# Capryloylglycine

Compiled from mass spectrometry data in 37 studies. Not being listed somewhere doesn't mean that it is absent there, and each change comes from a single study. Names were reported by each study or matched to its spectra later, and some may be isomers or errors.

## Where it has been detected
- blood serum (Mus musculus) — 8 studies
- blood serum (Homo sapiens) — 6 studies
- liver (Mus musculus) — 4 studies
- urine (Homo sapiens) — 3 studies
- blood plasma (Homo sapiens) — 3 studies
- blood plasma (Mus musculus) — 3 studies
- breast milk (Homo sapiens) — 2 studies
- blood serum (Rattus norvegicus) — 2 studies
- head (Drosophila melanogaster) — 1 study
- whole body (Drosophila melanogaster) — 1 study
- blood serum (Ovis aries) — 1 study
- blood plasma (Rattus norvegicus) — 1 study
- liver (Rattus norvegicus) — 1 study
- blood serum (Sus scrofa) — 1 study

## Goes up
- blood serum of adult male C57BL/6J mice; high-fat diet vs standard diet, wild type: quantified only in WT high-fat diet (n=4)
- blood serum of adult male C57BL/6J mice; high-fat diet vs standard diet, NQO1 transgenic: quantified only in NQO1-Tg high-fat diet (n=5)
- serum of adult COVID-19 patients without major comorbidities; critical vs asymptomatic COVID-19: 1.9× (n=5)
- blood serum of 87-week-old female C57BL/6J mice; calorie restriction (fasted overnight) vs ad libitum feeding (not fasted): 3.3× (n=8)
- blood serum of 87-week-old female C57BL/6J mice; calorie restriction in two meals (fasted overnight) vs ad libitum feeding (not fasted): 3× (n=8)
- blood serum of 87-week-old female C57BL/6J mice; 4 h time-restricted feeding (fasted overnight) vs ad libitum feeding (not fasted): 3.2× (n=7)
- blood serum of 87-week-old female C57BL/6J mice; 8 h time-restricted feeding (fasted overnight) vs ad libitum feeding (not fasted): 2.6× (n=7)
- liver of C57BL/6 mice; postnatal day 56 vs postnatal day 21, vehicle-treated: 4.2× (n=6)

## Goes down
- blood serum of 13-day-old neonatal mice; B. infantis YLGB-1496 low dose vs saline, both with experimental NEC: 1.5× (n=4)
- serum of male Wistar rats; Xuanbai Chengqi Decoction vs no treatment, both after intratracheal LPS: 2.3× (n=6)
- liver of rats; long-term P. acidilactici YH-15 vs none, both on high-fat diet: 3.8× (n=3)
- right hepatic lobe of mice; lethal-dose etomidate vs control: 1.6× (n=5)